== PC O-42:6 ==

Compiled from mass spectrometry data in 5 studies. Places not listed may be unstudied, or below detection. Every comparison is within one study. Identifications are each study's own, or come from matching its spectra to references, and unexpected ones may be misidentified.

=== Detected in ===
blood serum (Homo sapiens) | 2 studies
blood plasma (Homo sapiens) | 1 study
esophageal squamous cell carcinoma cells (Homo sapiens) | 1 study
ovary (Mytilus edulis) | 1 study
testis (Mytilus edulis) | 1 study

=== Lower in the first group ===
human blood plasma; FH-deficient RCC vs no-tumor controls: 1.9x (n=10)